Bile acid composition of stool from healthy adults with normal blood lipids

Stool was collected from healthy adult volunteers with normal blood lipid values and a normal body mass index. They were the control group in a case-control study of people newly diagnosed with dyslipidemia who were not yet on lipid-lowering drugs. Bile acids were measured by targeted liquid chromatography–mass spectrometry. The liver makes the primary bile acids cholic and chenodeoxycholic acid and secretes them conjugated to glycine or taurine. Gut bacteria then deconjugate and modify them into secondary bile acids such as deoxycholic and lithocholic acid.

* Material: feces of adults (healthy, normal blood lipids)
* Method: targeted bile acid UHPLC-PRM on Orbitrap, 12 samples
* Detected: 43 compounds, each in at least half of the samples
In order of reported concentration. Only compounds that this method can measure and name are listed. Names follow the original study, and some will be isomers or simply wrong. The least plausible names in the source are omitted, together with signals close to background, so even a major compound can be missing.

Deoxycholic acid; Lithocholic acid; Ursodeoxycholic acid; Chenodeoxycholic acid; 7-Ketolithocholic acid; Cholic acid; Glycochenodeoxycholic acid; Isoallolithocholic acid or Isolithocholic acid; 12-Ketolithocholic acid; Isodeoxycholic acid; Glycodeoxycholic acid; Apocholic acid; Hyodeoxycholic acid; Dehydrolithocholic acid; Taurochenodeoxycholic acid.
Glycocholic acid; 12-Ketochenodeoxycholic acid; Lithocholic acid 3-sulfate; Taurocholic acid; Isoursodeoxycholic acid; 3beta-Cholic acid; Ursocholic acid; Taurodeoxycholic acid; 6-Ketolithocholic acid; Allocholic acid; Deoxycholic acid 3-sulfate; 7-Ketodeoxycholic acid; Murideoxycholic acid; 3-Oxocholic acid; Glycohyodeoxycholic acid.
Hyocholic acid; 7,12-Diketolithocholic acid; Taurolithocholic acid; Glycolithocholic acid; Norcholic acid; Chenodeoxycholic acid 3-sulfate; Glycoursodeoxycholic acid 3-sulfate; Sulfolithocholylglycine; Ursodeoxycholic acid 3-sulfate; beta-Muricholic acid; Glycoursodeoxycholic acid; Cholic acid 3-sulfate; Tauroursodeoxycholic acid.

The most abundant compounds are the unconjugated secondary bile acids deoxycholic and lithocholic acid, together with ursodeoxycholic acid. This pattern reflects extensive bacterial deconjugation and 7-dehydroxylation in the colon. Glycine and taurine conjugates, the forms the liver secretes, make up only a small fraction.